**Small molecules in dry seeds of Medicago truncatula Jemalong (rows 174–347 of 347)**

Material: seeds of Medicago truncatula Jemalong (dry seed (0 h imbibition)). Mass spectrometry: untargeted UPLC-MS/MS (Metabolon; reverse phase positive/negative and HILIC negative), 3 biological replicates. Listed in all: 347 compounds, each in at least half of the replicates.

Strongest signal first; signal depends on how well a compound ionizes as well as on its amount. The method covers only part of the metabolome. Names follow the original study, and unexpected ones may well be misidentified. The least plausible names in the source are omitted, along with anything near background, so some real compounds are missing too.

Rank	Metabolite	Seen in
174	gamma-Glu-Thr	3/3
175	PC 18:2_18:3	3/3
176	PC 18:1_18:2	3/3
177	Naringenin	3/3
178	2-Methylcitric acid or Homocitric acid	3/3
179	PC 16:0_18:1	3/3
180	4-Methyl-5-thiazoleethanol	3/3
181	Glucuronic acid	3/3
182	Chiro-inositol	3/3
183	DG 18:1_18:1	3/3
184	Salicylic acid	3/3
185	N-Acetylarginine	3/3
186	gamma-Glu-His	3/3
187	Inosine	3/3
188	Tyramine	3/3
189	1-Methylguanine	3/3
190	GMP	3/3
191	cis-Aconitic acid	3/3
192	FA 22:1	3/3
193	Arabinose	3/3
194	N-Acetyl-beta-alanine	3/3
195	gamma-Tocopherol or beta-Tocopherol	3/3
196	Cys-Gly	3/3
197	Mevalonolactone	3/3
198	Allantoic acid	3/3
199	Ethanolamine	3/3
200	Xanthurenic acid	3/3
201	LPC 16:0	3/3
202	Deoxyadenosine	3/3
203	Hydroxyproline	3/3
204	4-Hydroxynonenal	3/3
205	LPC 18:2	3/3
206	4-Hydroxybenzoic acid	3/3
207	2-Aminoadipic acid	3/3
208	S-Methylcysteine	3/3
209	LPI 18:2	3/3
210	Pseudouridine	3/3
211	PC 16:0_18:3	3/3
212	Glutathione disulfide	3/3
213	Indole-3-acetyl-aspartic acid	3/3
214	4-Acetamidobutanoic acid	3/3
215	Carotene diol	3/3
216	16-Hydroxyhexadecanoic acid	3/3
217	Glycerophosphoserine	3/3
218	Pyruvic acid	3/3
219	Dihydrokaempferol	3/3
220	PA 16:0_18:3	3/3
221	beta-Sitosterol	3/3
222	gamma-Glu-Met	3/3
223	gamma-Glu-Ile	3/3
224	gamma-Glu-Lys	3/3
225	Stigmasterol	3/3
226	Nicotinamide riboside	3/3
227	gamma-Glu-Gln	3/3
228	Orotic acid	3/3
229	DGDG 16:0_18:2	3/3
230	Dehydroascorbic acid	3/3
231	2',3'-Cyclic UMP	3/3
232	PE 16:0_18:2	3/3
233	Ethylmalonic acid	3/3
234	Erythritol	3/3
235	Glycerophosphoethanolamine	3/3
236	Adenosine 2',3'-cyclic phosphate	3/3
237	Saccharopine	3/3
238	Imidazoleacetic acid	3/3
239	Val-Gly	3/3
240	Maltose	3/3
241	gamma-Glu-Leu	3/3
242	3-Methyl-2-oxovaleric acid	3/3
243	Pro-Gly	3/3
244	Ketoleucine	3/3
245	1-Methyladenosine	3/3
246	Benzoic acid	3/3
247	Guanidoacetic acid	3/3
248	Nicotinamide	3/3
249	CMP	3/3
250	Tyr-Gly	3/3
251	Cysteine	3/3
252	2-Hydroxy-3-methylbutyric acid	3/3
253	4-Hydroxyphenylpyruvic acid	3/3
254	Mannose	3/3
255	Ergothioneine	3/3
256	Galactitol	3/3
257	DGDG 18:2_18:3	3/3
258	3'-AMP	3/3
259	5-Methylcytidine	3/3
260	Pimelic acid	3/3
261	N-Acetylmethionine	3/3
262	Glutaric acid	3/3
263	2',3'-Cyclic GMP	3/3
264	Cystine	3/3
265	Quinic acid	3/3
266	gamma-Glu-Ala	3/3
267	gamma-Glu-Trp	3/3
268	Adenosine 2'-phosphate	3/3
269	N2-Acetylornithine	3/3
270	Phytic acid	3/3
271	Tartronic acid	3/3
272	Suberic acid	3/3
273	N-Formylanthranilic acid	3/3
274	Agmatine	3/3
275	Shikimic acid	3/3
276	5-Methyluridine	3/3
277	N2,N2-Dimethylguanosine	3/3
278	N-Acetylmethionine sulfoxide	3/3
279	trans-Aconitic acid	3/3
280	Pyridoxamine	3/3
281	3-Hydroxyisovaleric acid	3/3
282	LPA 18:2	3/3
283	N6-Methyladenosine	3/3
284	FA 20:2	3/3
285	N-Acetylhistidine	3/3
286	PE 18:2_18:2	3/3
287	N-Acetylaspartic acid	3/3
288	LPE 16:0	3/3
289	Soyasaponin II	3/3
290	2-Hydroxybutyric acid or 2-Hydroxyisobutyric acid	3/3
291	Gly-Val	3/3
292	DGDG 18:3_18:3	3/3
293	PC 18:3_18:3	3/3
294	Phenyllactic acid	2/3
295	Cytidine 2',3'-cyclic phosphate	3/3
296	Val-Leu	3/3
297	LPG 16:0	3/3
298	S-Adenosylhomocysteine	3/3
299	3'-GMP	3/3
300	Ribitol	3/3
301	Gln-Leu	3/3
302	2,3-Dihydroxyisovaleric acid	3/3
303	LPA 16:0	3/3
304	3-Methyl-2-oxobutanoic acid	2/3
305	3-Methylglutaconic acid	3/3
306	3-Aminoisobutyric acid	2/3
307	Spermidine	2/3
308	LPI 18:0	3/3
309	4-Hydroxyglutamic acid	3/3
310	Tyrosol	3/3
311	LPE 18:2	3/3
312	Inositol pentakisphosphate	2/3
313	Gly-Leu	3/3
314	4-Hydroxyphenyllactic acid	3/3
315	Ile-Gly	3/3
316	Thymidine	3/3
317	Hypotaurine	3/3
318	MGDG 18:3_18:3	3/3
319	Taurine	3/3
320	2-Oxoadipic acid	3/3
321	Thr-Phe	3/3
322	N-Acetylglucosaminylasparagine	3/3
323	N6-Acetyllysine	3/3
324	LPA 18:0	3/3
325	Kynurenic acid	3/3
326	Deoxycytidine	3/3
327	Pyridoxal	3/3
328	2-Hydroxy-3-methylpentanoic acid	3/3
329	Orotidine	3/3
330	Phytosphingosine	3/3
331	Nervonic acid	3/3
332	N-Acetylglutamine	3/3
333	N-Acetylphenylalanine	3/3
334	Inositol trisphosphate	2/3
335	Histamine	2/3
336	N-Acetyltyrosine	3/3
337	2'-GMP	3/3
338	Ala-Leu	3/3
339	Deoxyguanosine	3/3
340	NAD+	3/3
341	Imidazolelactic acid	3/3
342	Ferulic acid	3/3
343	N-Acetylvaline	3/3
344	Sphinganine	3/3
345	Gly-Ile	3/3
346	Uracil	3/3
347	Deoxyuridine	3/3